## Cecal bile acids in male ICR mice fed a high-fat, cholesterol- and cholate-supplemented diet versus normal chow

Male ICR mice were fed either ordinary chow or a high-fat diet for six weeks to induce hyperlipidemia, with distilled water given by gavage as the vehicle control of a herbal-medicine study. The high-fat diet contained lard, sucrose, cholesterol and sodium cholate. Bile acids in the cecal contents were then measured by targeted LC-MS/MS. Gut bacteria deconjugate and modify host bile acids in the cecum, so these profiles reflect both hepatic synthesis and microbial metabolism.

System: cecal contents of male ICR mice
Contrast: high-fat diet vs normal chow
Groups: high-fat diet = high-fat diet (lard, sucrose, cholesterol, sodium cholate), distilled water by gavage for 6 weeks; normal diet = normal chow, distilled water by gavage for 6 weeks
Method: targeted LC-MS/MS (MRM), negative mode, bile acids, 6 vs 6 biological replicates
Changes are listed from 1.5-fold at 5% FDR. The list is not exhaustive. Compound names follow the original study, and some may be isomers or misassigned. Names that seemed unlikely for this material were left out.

Of 22 compounds compared, 6 were higher and 1 lower in “high-fat diet” than in “normal diet”.

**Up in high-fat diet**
{"Metabolite": "Taurohyodeoxycholic acid or Tauroursodeoxycholic acid", "Fold change": "21x", "Same direction in": "6/6", "q": "2e-05"}
{"Metabolite": "Ursodeoxycholic acid", "Fold change": "11x", "Same direction in": "6/6", "q": 0.0004}
{"Metabolite": "Chenodeoxycholic acid", "Fold change": "5.5x", "Same direction in": "6/6", "q": 0.02}
{"Metabolite": "Hyodeoxycholic acid", "Fold change": "5.2x", "Same direction in": "6/6", "q": 0.0002}
{"Metabolite": "alpha-Muricholic acid", "Fold change": "3.5x", "Same direction in": "6/6", "q": 0.009}
{"Metabolite": "Tauro-alpha-muricholic acid", "Fold change": "3.2x", "Same direction in": "6/6", "q": 0.03}

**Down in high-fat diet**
{"Metabolite": "Norcholic acid", "Fold change": "3.3x", "Same direction in": "6/6", "q": 0.007}

The bile acids higher on the high-fat diet are mostly hydrophilic species, including ursodeoxycholic acid, its taurine conjugate (not separable from taurohyodeoxycholic acid here), hyodeoxycholic acid and the rodent muricholic acids, together with chenodeoxycholic acid. Norcholic acid is lower. The diet itself supplies cholate and cholesterol, so part of the shift may reflect dietary bile acid and sterol load rather than fat intake alone.